== Metabolites detected in mouse forebrain by negative-mode LC-MS, with and without Toxoplasma gondii infection ==

Forebrains from female BALB/c mice, either uninfected or infected by mouth with cysts of the type II Pru strain of Toxoplasma gondii, were collected one to three weeks after infection and extracted with acetonitrile-water. Toxoplasma gondii is an intracellular parasite that forms lifelong cysts in the brain during chronic infection. The extracts were profiled by reversed-phase liquid chromatography with mass spectrometry in negative ion mode, and compounds were assigned by accurate mass matching against databases.

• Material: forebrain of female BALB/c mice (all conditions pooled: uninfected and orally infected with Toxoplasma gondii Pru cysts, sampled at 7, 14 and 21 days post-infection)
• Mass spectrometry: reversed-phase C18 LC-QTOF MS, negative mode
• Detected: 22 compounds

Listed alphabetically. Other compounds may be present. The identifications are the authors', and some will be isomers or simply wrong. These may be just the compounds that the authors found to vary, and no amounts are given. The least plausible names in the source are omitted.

alpha-D-Glucose; Arachidonic acid; Ascorbic acid; Citric acid; Docosahexaenoic acid; GABA; Glutamic acid; Glycerophosphoethanolamine; Histidine; LPE 16:0; LPE 18:0; LPE 18:1; LPE 20:4; LPE 22:4; LPE P-16:0; Pantothenic acid; Pyroglutamic acid; Ribose; Tryptophan; UDP-N-acetylgalactosamine; UMP; Uridine.

The list holds metabolites typical of nervous tissue, including the neurotransmitters GABA and glutamate, the polyunsaturated fatty acids docosahexaenoic and arachidonic acid, and several lysophosphatidylethanolamines, one of them a plasmalogen form. Infected and uninfected brains contribute to the same list, and identities rest on accurate mass, so isomers such as glucose and other hexoses cannot be told apart.